beta-Cryptoxanthin

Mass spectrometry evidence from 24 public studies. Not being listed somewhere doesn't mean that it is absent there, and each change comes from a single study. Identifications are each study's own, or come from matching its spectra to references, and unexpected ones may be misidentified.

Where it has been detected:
* blood plasma (Homo sapiens) [10 studies]
* blood serum (Homo sapiens) [7 studies]
* feces (Homo sapiens) [4 studies]
* leaf (Amaranthus caudatus) [1 study]
* leaf (Amaranthus cruentus) [1 study]
* leaf (Amaranthus hypochondriacus) [1 study]
* feces (Felis catus) [1 study]
* colostrum (Homo sapiens) [1 study]
* meconium (Homo sapiens) [1 study]
* feces (Mus musculus) [1 study]
* leaf (Vitis vinifera) [1 study]

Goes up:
* esca scorched leaves vs healthy vines [leaves of field-grown Vitis vinifera 'Malvasia Fina' vines]: 3.8x (n=6)
* esca scorched vs chlorotic leaves [leaves of field-grown Vitis vinifera 'Malvasia Fina' vines]: 3x (n=6)

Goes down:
* transplant recipients without GVHD (day 90) vs healthy sibling donors [human EDTA blood plasma from adults in HLA-identical sibling stem cell transplant pairs]: 2.2x (n=30)
* transplant recipients at acute GVHD onset vs healthy sibling donors [human EDTA blood plasma from adults in HLA-identical sibling stem cell transplant pairs]: 3.4x (n=26)